**N2,N6-Diacetyllysine**

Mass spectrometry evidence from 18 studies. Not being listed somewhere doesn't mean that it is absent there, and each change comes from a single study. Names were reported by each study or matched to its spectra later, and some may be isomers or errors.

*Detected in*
blood serum (Mus musculus): 6 studies
urine (Homo sapiens): 3 studies
feces (Homo sapiens): 2 studies
cecal contents (Mus musculus): 2 studies
blood plasma (Mus musculus): 2 studies
nasal lavage fluid (Homo sapiens): 1 study
MSIE cells (Mus musculus): 1 study
fetal serum (Mus musculus): 1 study
feces (Mus musculus): 1 study
cecal content (Rattus norvegicus): 1 study
blood serum (Rattus norvegicus): 1 study
blood serum (Sus scrofa): 1 study

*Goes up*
cecal content of 7-week-old female C57BL/6 mice; Envigo (hyperparasitemia-susceptible) vs Jackson (resistant) vendor mice: 1.7-fold (n=6)
immortalized mouse small intestinal epithelial (MSIE) cells; 2 mM butyrate (2 days) vs untreated: 2-fold (n=4)

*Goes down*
feces of female C57BL/6J mice; antibiotic treatment vs untreated: 3.4-fold (n=8)